Plasma metabolites in antibody-positive COVID-19 convalescents compared with healthy adults (Homo sapiens)

Fasting EDTA plasma from recovered COVID-19 patients who still had anti-RBD IgG 40 to 70 days after symptom onset was compared with plasma from healthy adults never infected with SARS-CoV-2. Metabolites were quantified with a targeted UPLC-MS/MS panel against calibration standards. Gly-Pro is a dipeptide released by dipeptidyl peptidase 4 (DPP4).

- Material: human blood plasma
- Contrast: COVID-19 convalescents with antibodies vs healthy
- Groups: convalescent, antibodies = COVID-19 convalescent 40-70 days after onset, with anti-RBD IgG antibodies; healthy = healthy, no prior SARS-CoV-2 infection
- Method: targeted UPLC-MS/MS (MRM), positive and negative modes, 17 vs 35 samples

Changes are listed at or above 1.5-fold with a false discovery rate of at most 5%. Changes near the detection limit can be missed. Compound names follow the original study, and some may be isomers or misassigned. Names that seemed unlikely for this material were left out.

Of 147 compounds compared, 2 were higher and 2 lower in “convalescent, antibodies” than in “healthy”.

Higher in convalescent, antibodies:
- Gly-Pro: 3.3-fold, 17/17 agree
- 4-Hydroxyphenylacetic acid: 2.1-fold, 15/17 agree

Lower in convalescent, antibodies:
- Indole-3-propionic acid: 5-fold, 16/17 agree
- alpha-Linolenic acid: 1.6-fold, 15/17 agree

The largest changes are a rise in Gly-Pro and a drop in indole-3-propionic acid, a tryptophan metabolite produced by gut bacteria. The healthy donors were hospital and laboratory staff, so differences in lifestyle or diet between groups cannot be excluded.